**2-Hydroxystearic acid**

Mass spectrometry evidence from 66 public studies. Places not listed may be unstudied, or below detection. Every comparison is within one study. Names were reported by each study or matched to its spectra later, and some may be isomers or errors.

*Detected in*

* blood plasma (Homo sapiens) | 15 studies
* blood serum (Mus musculus) | 8 studies
* blood serum (Homo sapiens) | 7 studies
* brain (Mus musculus) | 4 studies
* liver (Mus musculus) | 3 studies
* feces (Homo sapiens) | 2 studies
* feces (Mus musculus) | 2 studies
* cecal contents (Mus musculus) | 2 studies
* taproot (Beta vulgaris) | 1 study
* feces (Felis catus) | 1 study
* HEK293 cells (Homo sapiens) | 1 study
* colostrum (Homo sapiens) | 1 study
* colon (Homo sapiens) | 1 study
* 786-O xenograft tumor (Homo sapiens with Mus musculus) | 1 study
* bronchial epithelial lining fluid (Homo sapiens) | 1 study
* nasal lavage fluid (Homo sapiens) | 1 study
* sputum (Homo sapiens) | 1 study
* Ramos cells (Homo sapiens) | 1 study
* PC-3M cells (Homo sapiens) | 1 study
* skin (Homo sapiens) | 1 study
* meconium (Homo sapiens) | 1 study
* HepaRG cells (Homo sapiens) | 1 study
* MCF-7 cells (Homo sapiens) | 1 study
* MDA-MB-231 cells (Homo sapiens) | 1 study
* pancreas (Homo sapiens) | 1 study
* ISE6 cells (Ixodes scapularis) | 1 study
* ISE6 cells (Ixodes scapularis with Anaplasma phagocytophilum) | 1 study
* ISE6 cells (Ixodes scapularis with Borrelia burgdorferi) | 1 study
* ISE6 cells (Ixodes scapularis with Rickettsia buchneri) | 1 study
* seed (Medicago truncatula) | 1 study
* MSIE cells (Mus musculus) | 1 study
* gastrocnemius muscle (Mus musculus) | 1 study
* blood plasma (Mus musculus) | 1 study
* embryonic stem cells (Mus musculus) | 1 study
* prostate (Mus musculus) | 1 study
* placenta (Mus musculus) | 1 study
* fetal serum (Mus musculus) | 1 study
* cerebral cortex (Mus musculus) | 1 study
* embryonic fibroblasts (Mus musculus) | 1 study
* heart (Mus musculus) | 1 study
* quadriceps muscle (Mus musculus) | 1 study
* grain (Oryza sativa) | 1 study
* cecal content (Rattus norvegicus) | 1 study
* blood serum (Rattus norvegicus) | 1 study
* hepatocytes (Rattus norvegicus) | 1 study
* blood serum (Sus scrofa) | 1 study
* heart (Sus scrofa) | 1 study
* cultured cells (Trichosporon asahii) | 1 study
* supragingival dental plaque (microbial community with Homo sapiens) | 1 study

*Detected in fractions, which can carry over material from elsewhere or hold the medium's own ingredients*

* HepaRG cells, culture medium (Homo sapiens) | 1 study

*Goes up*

* black rice varieties vs red rice varieties, in mature unmilled grains of Asian rice (Oryza sativa) varieties: 6.2× (n=24)
* KMT9α siRNA knockdown vs control siRNA (72 h), in human PC-3M prostate cancer cells: 1.7× (n=6)
* Hi-MYC vs wild type, both on control diet, in dorsolateral prostate lobes of 24-week-old FVB mice: 2.7× (n=6)
* Hi-MYC vs wild type, both on high-fat diet, in dorsolateral prostate lobes of 24-week-old FVB mice: 2.9× (n=6)

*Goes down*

* fluconazole-resistant vs fluconazole-sensitive strain, both untreated, in Trichosporon asahii yeast cells cultured in YPD medium: 5.5× (n=6)
* antibiotic treatment vs untreated, in feces of female C57BL/6J mice: 7.6× (n=8)
* red rice varieties vs brown rice varieties, in mature unmilled grains of Asian rice (Oryza sativa) varieties: 4.1× (n=4)
* acute wound edge day 1 vs unwounded skin, in skin biopsies from the lower leg of older human adults: 1.7× (n=13)
* acute wound edge day 7 vs unwounded skin, in skin biopsies from the lower leg of older human adults: 1.6× (n=13)
* chronic venous ulcer edge vs unwounded skin, in skin biopsies from the lower leg of older human adults: 1.8× (n=9)

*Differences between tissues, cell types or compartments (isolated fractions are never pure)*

* ipsilateral vs contralateral hemisphere, 4 weeks after stroke, in brain tissue (cortex, hippocampus and thalamus) of male C57BL/6J mice: 1.7× higher (n=7)